== 3'-GMP ==

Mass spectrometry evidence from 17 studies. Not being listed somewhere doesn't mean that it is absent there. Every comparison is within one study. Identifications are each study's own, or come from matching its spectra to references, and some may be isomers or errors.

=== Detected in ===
* cecal contents (Mus musculus): 2 studies
* jejunal contents (Gallus gallus): 1 study
* HEK293 cells (Homo sapiens): 1 study
* PC-3M cells (Homo sapiens): 1 study
* leukocytes (Homo sapiens): 1 study
* pancreas (Homo sapiens): 1 study
* ISE6 cells (Ixodes scapularis): 1 study
* ISE6 cells (Ixodes scapularis with Anaplasma phagocytophilum): 1 study
* ISE6 cells (Ixodes scapularis with Borrelia burgdorferi): 1 study
* ISE6 cells (Ixodes scapularis with Rickettsia buchneri): 1 study
* seed (Medicago truncatula): 1 study
* MSIE cells (Mus musculus): 1 study
* prostate (Mus musculus): 1 study
* feces (Mus musculus): 1 study
* cultured cells (Pseudomonas umsongensis): 1 study
* cultured cells (Saccharomyces cerevisiae): 1 study
* cultured cells (Streptococcus pneumoniae): 1 study

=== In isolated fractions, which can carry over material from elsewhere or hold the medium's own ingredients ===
* cultured cells, culture medium (Gordonia sp. HAEJ-1): 1 study
* Ect1/E6E7 cells, culture medium (Homo sapiens with Gardnerella vaginalis): 1 study
* End1/E6E7 cells, culture medium (Homo sapiens with Gardnerella vaginalis): 1 study
* VK2/E6E7 cells, culture medium (Homo sapiens with Gardnerella vaginalis): 1 study
* cultured cells, culture medium (Leucobacter sp. HA-1 with Gordonia sp. HAEJ-1): 1 study

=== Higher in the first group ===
* Hi-MYC vs wild type, both on control diet — dorsolateral prostate lobes of 24-week-old FVB mice — 4-fold (n=6)
* Hi-MYC vs wild type, both on high-fat diet — dorsolateral prostate lobes of 24-week-old FVB mice — 3.4-fold (n=6)

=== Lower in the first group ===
* antibiotic treatment vs untreated — feces of female C57BL/6J mice — quantified only in control (n=8)
* 2 mM butyrate (2 days) vs untreated — immortalized mouse small intestinal epithelial (MSIE) cells — 1.7-fold (n=4)